# Headspace volatiles of roots versus pooled aerial organs in Pogostemon cablin cv. Jing Huoxiang

Patchouli (Pogostemon cablin) is a medicinal and perfumery mint whose aerial parts, especially the glandular trichomes, are known for their sesquiterpene-rich oil. Plants of the cultivar Jing Huoxiang were grown from seed in growth chambers to full bloom, about eight months. Roots were compared with a pooled mixture of leaves, stems, flowers and glandular trichomes. Volatiles were sampled from the headspace of frozen, powdered tissue by solid-phase microextraction at 100 °C and identified by GC-MS against spectral libraries and retention indices.

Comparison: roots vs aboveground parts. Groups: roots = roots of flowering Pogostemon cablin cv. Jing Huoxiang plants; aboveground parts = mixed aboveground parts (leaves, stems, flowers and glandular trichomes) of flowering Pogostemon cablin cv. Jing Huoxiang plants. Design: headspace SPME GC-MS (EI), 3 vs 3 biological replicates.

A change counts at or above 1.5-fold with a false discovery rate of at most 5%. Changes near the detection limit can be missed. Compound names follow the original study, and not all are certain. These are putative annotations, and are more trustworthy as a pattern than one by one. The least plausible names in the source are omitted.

Of 22 compounds compared, 3 were higher and none lower in “roots” than in “aboveground parts”.

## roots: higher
Eugenol: 2.4x, 3/3 agree; Caryophyllene: 2.1x, 3/3 agree; alpha-Humulene: 2x, 3/3 agree.

Caryophyllene and alpha-humulene rise together, by about twofold, in roots. These two sesquiterpenes are structural isomers made from farnesyl diphosphate and are often formed by the same terpene synthase, so their matching shift is expected. The comparison set roots against a blend of several aerial organs, so differences between individual aerial organs are averaged out.